== Small molecules in blood plasma of healthy children (positive-ion LC-MS) ==

EDTA plasma from healthy children, who were controls in a study of pediatric primary immune thrombocytopenia, was extracted with acetonitrile–methanol. The extracts were profiled by untargeted reversed-phase liquid chromatography with quadrupole time-of-flight mass spectrometry in positive-ion mode. This mode favours amines, quaternary ammonium compounds and choline-containing lipids.

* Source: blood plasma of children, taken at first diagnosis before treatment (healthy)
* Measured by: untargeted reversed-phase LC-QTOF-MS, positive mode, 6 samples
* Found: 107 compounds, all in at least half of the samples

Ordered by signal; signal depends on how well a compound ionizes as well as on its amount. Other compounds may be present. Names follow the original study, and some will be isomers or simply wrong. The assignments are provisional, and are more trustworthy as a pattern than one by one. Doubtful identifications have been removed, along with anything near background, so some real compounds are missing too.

1. Valine
2. LPC 20:4
3. Leucine
4. CAR 8:1
5. LPE 18:0
6. Stachydrine
7. LPC 15:0
8. Carnitine
9. LPC 20:3
10. Urea
11. Betaine
12. Choline
13. Pro-Hyp
14. Phenylalanine
15. Acetylglycine
16. Paraxanthine
17. CAR 18:1
18. CAR 3:0
19. Lysine
20. N1-Methyl-4-pyridone-3-carboxamide
21. CAR 8:0
22. Caffeine
23. LPC O-16:1
24. Methionine
25. CAR 5:0
26. LPC 22:5
27. LPC 16:0
28. LPC 18:2
29. PC 16:0_18:1: found in 4 of 6
30. CAR 14:2
31. CAR 14:1
32. CAR 10:1
33. CAR 12:0
34. Indole-3-acetic acid
35. CAR 18:0
36. CAR 6:0
37. gamma-Glu-Phe
38. CAR 16:1
39. LPC O-18:1
40. 1-Methyladenosine
41. Urobilin
42. Cortisol
43. LPC 20:2
44. Theobromine
45. Pro-Asn
46. Nicotinamide
47. 5-Acetylamino-6-amino-3-methyluracil
48. Thr-Arg
49. Cortisone
50. 5'-Methylthioadenosine
51. Met-Glu
52. CAR 4:0;OH
53. Adenosine
54. LPC 18:1
55. Phe-Pro
56. N1,N8-Diacetylspermidine
57. Spermidine
58. CAR 14:0;OH
59. LPE P-16:0
60. Ornithine
61. Trigonelline
62. 2-Aminoadipic acid
63. Pro-Asp
64. SPB 18:1;O2
65. Corticosterone: found in 5 of 6
66. CAR 5:0;OH
67. Cer 18:1;O2/24:1
68. Riboflavin
69. Ethanolamine
70. CAR 2:0
71. 1-Methylhistamine
72. Imidazolepropionic acid
73. Urocanic acid
74. Thr-Gln
75. CAR 16:0;OH
76. Phe-Asp
77. LPC 22:6
78. S1P 18:1;O2
79. Trp-Ile
80. Phe-Met
81. Ala-Phe
82. SPB 18:0;O2
83. Thr-Glu
84. Phe-Gly
85. LPC 22:4: found in 5 of 6
86. Phe-Phe
87. N-Acetylphenylalanine
88. Pro-Gln
89. Biotin
90. Phe-Val
91. Phe-Asn
92. Pro-Glu
93. Tyr-Asp
94. Met-Gln
95. Tyr-Gly
96. Tyr-Glu
97. 7-Methylguanosine
98. N-Acetylmethionine
99. N-Acetylhistamine
100. Trp-Glu
101. CAR 22:6
102. Met-Arg
103. Val-Trp
104. N-Acetylputrescine: found in 3 of 6
105. Ser-Phe
106. Val-Ile: found in 5 of 6
107. CAR 10:0: found in 3 of 6

Branched-chain amino acids, lysophosphatidylcholines, free carnitine and a series of acylcarnitines dominate the list, together with betaine and choline. Caffeine, paraxanthine, theobromine and stachydrine reflect diet. Intensities depend strongly on how well each compound ionizes, so ranks compare poorly across chemical classes.